Hemolymph metabolites of Plagiodera versicolora larvae mono-colonized with Rosenbergiella nectarea versus germ-free larvae, positive mode

Germ-free willow leaf beetle larvae were compared with larvae colonized by a single gut bacterium, Rosenbergiella nectarea. Hemolymph from third-instar larvae was collected by cutting a leg and pooled from many larvae per sample. It was profiled by untargeted reverse-phase LC-MS in positive ionization mode.

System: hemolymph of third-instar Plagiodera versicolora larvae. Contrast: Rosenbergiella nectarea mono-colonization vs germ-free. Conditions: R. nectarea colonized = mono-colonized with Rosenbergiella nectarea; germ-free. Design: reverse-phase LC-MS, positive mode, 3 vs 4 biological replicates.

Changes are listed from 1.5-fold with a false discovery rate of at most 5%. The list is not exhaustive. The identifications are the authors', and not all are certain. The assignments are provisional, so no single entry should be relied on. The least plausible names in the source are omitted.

Of 64 compounds compared, 11 were higher and 3 lower in “R. nectarea colonized” than in “germ-free”.

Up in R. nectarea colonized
metabolite	factor
Leu-Leu	4.4×
Thr-Pro	3.6×
Ile-Glu	3.5×
Glu-Leu	3.5×
Gly-Phe	3.2×
Ala-Pro	2.8×
Val-Pro	2.7×
Leu-Pro	2.5×
Gly-Leu	1.6×
Methionine sulfoxide	1.6×
Lys-Pro	1.6×

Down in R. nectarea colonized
name	factor
Phosphocholine	3×
Guanine	2.3×
Citrulline	1.5×

Most of the compounds that rise with colonization are dipeptides, and several contain proline (Thr-Pro, Ala-Pro, Val-Pro, Leu-Pro, Lys-Pro). Phosphocholine, guanine and citrulline are lower in colonized larvae. Identifications rest on an untargeted database search.